== Small-molecule content of human nasal lavage fluid ==

Healthy adult volunteers had one nostril flushed repeatedly with 5 ml of sterile isotonic saline after a 7-hour fast. The returned fluid was frozen without processing and profiled by untargeted liquid chromatography–tandem mass spectrometry. Because the nasal surface liquid is washed out into a larger volume of saline, lavage samples are dilute.

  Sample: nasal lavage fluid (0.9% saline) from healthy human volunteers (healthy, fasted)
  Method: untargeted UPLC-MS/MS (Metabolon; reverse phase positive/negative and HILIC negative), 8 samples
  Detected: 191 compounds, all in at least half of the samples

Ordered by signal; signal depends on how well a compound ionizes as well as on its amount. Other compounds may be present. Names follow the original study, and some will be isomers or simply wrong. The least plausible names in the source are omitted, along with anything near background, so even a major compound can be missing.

Rank	Metabolite	Detected in
1	Arginine	8/8
2	Stearic acid	8/8
3	Palmitic acid	8/8
4	Proline	8/8
5	Urocanic acid	8/8
6	Citrulline	8/8
7	Phenylalanine	8/8
8	Serine	8/8
9	Alanine	8/8
10	Isoleucine	8/8
11	Ornithine	8/8
12	Leucine	8/8
13	Glutamic acid	8/8
14	Creatine	8/8
15	Urea	8/8
16	Lysine	8/8
17	Threonine	8/8
18	Tyrosine	8/8
19	Valine	8/8
20	cis-Urocanic acid	8/8
21	Aspartic acid	8/8
22	Choline	8/8
23	Pyroglutamic acid	8/8
24	Creatinine	8/8
25	Betaine	8/8
26	Imidazolepropionic acid	8/8
27	Glycine	8/8
28	5-Aminopentanoic acid	7/8
29	Succinic acid	8/8
30	Lactic acid	8/8
31	Methionine	8/8
32	Taurine	8/8
33	Uric acid	8/8
34	Asparagine	8/8
35	Histidine	8/8
36	Malic acid	8/8
37	Tryptophan	8/8
38	Theobromine	8/8
39	N-Acetylglutamine	8/8
40	Sulfate	8/8
41	Arachidic acid	8/8
42	ADMA or SDMA	8/8
43	Tyramine	8/8
44	MG 16:0	8/8
45	Phosphate	8/8
46	N-Acetylneuraminic acid	8/8
47	MG 18:1	7/8
48	Pyroglutamine	8/8
49	Threonic acid	8/8
50	2-Hydroxypalmitic acid	8/8
51	Xanthine	8/8
52	N-Acetylserine	8/8
53	N-Acetylputrescine	8/8
54	Hypoxanthine	8/8
55	Glycerol	8/8
56	Malonic acid	8/8
57	Erythronic acid	8/8
58	beta-Alanine	8/8
59	Nonadecanoic acid	8/8
60	2-Oxoglutaric acid	8/8
61	Capric acid	7/8
62	Glyceric acid	8/8
63	alpha-Tocopherol	8/8
64	Histamine	6/8
65	trans-4-Hydroxyproline	8/8
66	Putrescine	7/8
67	Stachydrine	8/8
68	Undecanoic acid	8/8
69	gamma-Glu-His	8/8
70	Mannitol or Sorbitol	7/8
71	2-Hydroxyglutaric acid	8/8
72	Adenine	8/8
73	Phenyllactic acid	8/8
74	Pipecolic acid	6/8
75	N6,N6,N6-Trimethyllysine	8/8
76	Orotic acid	8/8
77	Uridine	8/8
78	MG 18:2	8/8
79	Guanidoacetic acid	8/8
80	N-Acetylcadaverine	8/8
81	Methionine sulfoxide	7/8
82	N-Monomethylarginine	8/8
83	Isovalerylcarnitine	8/8
84	1,5-Anhydroglucitol	8/8
85	Spermidine	8/8
86	2-Hydroxystearic acid	8/8
87	DG 16:0_18:1	8/8
88	Dimethylglycine	8/8
89	N-Acetylalanine	8/8
90	4-Hydroxyphenyllactic acid	8/8
91	Sucrose	8/8
92	Trimethylamine N-oxide	8/8
93	Pyruvic acid	8/8
94	Acetylglycine	8/8
95	MG 14:0	8/8
96	Imidazoleacetic acid	6/8
97	4-Guanidinobutanoic acid	8/8
98	Trigonelline	8/8
99	gamma-Glu-Gly	5/8
100	epsilon-(gamma-Glutamyl)lysine	8/8
101	N-Acetylaspartic acid	8/8
102	3-Hydroxystearic acid	8/8
103	N-Acetylglutamic acid	6/8
104	Maleic acid	8/8
105	N-Acetylhistamine	4/8
106	N1,N12-Diacetylspermine	6/8
107	Allantoin	8/8
108	Fumaric acid	8/8
109	Aconitic acid	8/8
110	Uracil	7/8
111	Cholesterol	7/8
112	Cytosine	8/8
113	3-Hydroxyhexadecanoic acid	8/8
114	Pro-Gly	4/8
115	Theophylline	4/8
116	N1-Methyl-2-pyridone-5-carboxamide	8/8
117	N-Acetylmethionine sulfoxide	7/8
118	7-Methylguanine	8/8
119	Quinic acid	8/8
120	3-Hydroxy-3-methylglutaric acid	8/8
121	2-Hydroxy-3-methylbutyric acid	8/8
122	MG 17:0	8/8
123	DG 18:1_18:2	8/8
124	Fructose	8/8
125	3-Hydroxymyristic acid	8/8
126	N-Acetylhistidine	7/8
127	1-Methylnicotinamide	7/8
128	N-Acetylmethionine	8/8
129	Azelaic acid	8/8
130	N6-Acetyllysine	8/8
131	Glutaric acid	8/8
132	Imidazolelactic acid	8/8
133	1-Methyladenosine	8/8
134	Suberic acid	8/8
135	CAR 6:0	6/8
136	p-Cresol sulfate	8/8
137	Gly-Val	4/8
138	4-Acetamidobutanoic acid	6/8
139	N-Acetylthreonine	8/8
140	3-Hydroxybutyric acid	7/8
141	Salicylic acid	6/8
142	gamma-Glu-Thr	4/8
143	Maltose	5/8
144	N1-Acetylspermine	4/8
145	Pantothenic acid	8/8
146	gamma-Glu-Ile	6/8
147	Phenol sulfate	8/8
148	3-Hydroxydodecanoic acid	8/8
149	Cytidine	8/8
150	CAR 8:0	5/8
151	2-Hydroxyisocaproic acid	7/8
152	Methylmalonic acid	8/8
153	Methylsuccinic acid	8/8
154	Phenylacetylglutamine	6/8
155	Gluconic acid	4/8
156	3-Hydroxydecanoic acid	7/8
157	N5-Acetylornithine	8/8
158	1-Pyrroline-5-carboxylic acid	4/8
159	N2,N6-Diacetyllysine	7/8
160	2-Hydroxylauric acid	8/8
161	Pseudouridine	8/8
162	CAR 10:0	6/8
163	Nornicotine	7/8
164	7-Methylxanthine	5/8
165	NAE 14:0	8/8
166	Ile-Gly	5/8
167	4-Hydroxyphenylpyruvic acid	7/8
168	Hippuric acid	4/8
169	2-Hydroxy-3-methylpentanoic acid	6/8
170	Dodecanedioic acid	7/8
171	gamma-Glu-Leu	7/8
172	Mannose	5/8
173	Ethylmalonic acid	4/8
174	Argininosuccinic acid	4/8
175	Hexanoylglycine	5/8
176	N-Acetylasparagine	4/8
177	2-Methylcitric acid or Homocitric acid	6/8
178	Lys-Leu	4/8
179	O-Sulfotyrosine	7/8
180	N-Acetylphenylalanine	5/8
181	3-Ureidopropionic acid	4/8
182	Ribose	5/8
183	2-Hydroxydecanoic acid	4/8
184	Sebacic acid	4/8
185	Thymine	4/8
186	gamma-Glu-Phe	5/8
187	Thymidine	8/8
188	Xanthosine	7/8
189	Lactose	4/8
190	Arabitol or Xylitol	4/8
191	3-Hydroxyoctanoic acid	4/8

Free amino acids dominate, led by arginine, proline and citrulline, together with palmitic and stearic acid. Urocanic acid, a histidine breakdown product that is abundant in the outer skin layer, is prominent in both its trans and cis forms. This may reflect the skin-like epithelium lining the front of the nose.